**Metabolites detected in mouse cecal contents by negative-mode LC-MS**

Cecal contents were collected from C57BL/6J mice in a study of how hyperlipidemia worsens periodontitis through the gut microbiota. The animals included hyperlipidemic periodontitis models, controls, and mice treated either with the gut commensal Odoribacter splanchnicus or with its associated metabolite β-guanidinopropionic acid. Cecal contents are a mix of diet residues, host secretions and microbial products, and this list combines all the groups.

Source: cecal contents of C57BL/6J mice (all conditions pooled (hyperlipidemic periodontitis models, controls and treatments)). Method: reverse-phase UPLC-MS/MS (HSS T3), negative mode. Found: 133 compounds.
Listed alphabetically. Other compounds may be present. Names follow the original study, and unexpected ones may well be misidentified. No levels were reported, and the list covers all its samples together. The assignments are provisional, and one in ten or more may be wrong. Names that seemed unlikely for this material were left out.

2-Hydroxy-3-methylbutyric acid
2-Hydroxyglutaric acid
3-(3-Hydroxyphenyl)propanoic acid
3-Oxocholic acid
3-Ureidopropionic acid
4-Hydroxyphenylacetic acid
5-Methyluridine
7-Ketodeoxycholic acid
9,10-DiHOME
Ala-Ala
Ala-Asp
alpha-Tocopherol
Arachidonic acid
Asn-Pro
Aspartic acid
Azelaic acid
Biotin
cAMP
Cer 36:2;O2
Cholic acid
CMP
Deoxycholic acid
Deoxycytidine
Deoxyguanosine
Dihydroferulic acid
Docosahexaenoic acid
dTMP
EPA
FA 20:1
Ferulic acid
Galacturonic acid
gamma-Glu-Met
gamma-Glu-Val
gamma-Linolenic acid
Glu-Ala
Glucose
Glucuronic acid
Glutamic acid
Glutamine
Glutaric acid
Gly-Ala
Gly-Leu
Gly-Tyr
Gly-Val
Glycerophosphoethanolamine
Guanosine
Heptadecanoic acid
Hydrocinnamic acid
Ile-Ile
Ile-Tyr
Inosine
Isovaleric acid
Ketoleucine
Leu-Glu
Leucine
Linoleic acid
Lithocholic acid
LPC 18:0
LPE 16:0
LPE 18:2
Malic acid
Maltose
Mannose
Methionine sulfoxide
Muramic acid
Myristic acid
N-Acetylalanine
N-Acetylaspartic acid
N-Acetylglutamic acid
N-Acetylleucine
N-Acetylmethionine
N-Acetylmuramic acid
N-Acetylneuraminic acid
N-Acetylphenylalanine
N-Acetylvaline
N6-Acetyllysine
Oleic acid
Orotic acid
Palmitic acid
Palmitoleic acid
Pantothenic acid
PE 16:0_18:1
PE 16:0_20:4
PE 18:0_18:2
Pentadecanoic acid
PG 16:0_18:1
PG 16:0_18:2
Phe-Glu
Phe-Lys
Phenylalanine
PI 34:2
PI 36:2
PI 38:4
Pro-Asp
Proline
Pseudouridine
Pyroglutamic acid
Sebacic acid
Ser-Asp
Ser-Lys
Ser-Thr
Soyasaponin I
Stearic acid
Suberic acid
Taurine
Taurochenodeoxycholic acid
Taurocholic acid
Tetradecanedioic acid
Thr-Ala
Thr-Asp
Thr-Gly
Thr-Leu
Thr-Lys
Thr-Thr
Tryptophan
Tyr-Pro
Tyrosine
UDP-N-acetylglucosamine
UMP
Undecanedioic acid
Uracil
Uric acid
Uridine
Urocanic acid
Val-Asn
Val-Asp
Val-Gln
Val-Glu
Val-Lys
Val-Phe
Valine
Xanthine
Xanthosine

Microbial activity is evident. Secondary bile acids such as deoxycholic, lithocholic and 7-ketodeoxycholic acid arise only through bacterial transformation of host bile acids, and muramic and N-acetylmuramic acid are building blocks of bacterial cell walls. Soyasaponin I and ferulic acid are plant compounds that most likely come from the chow.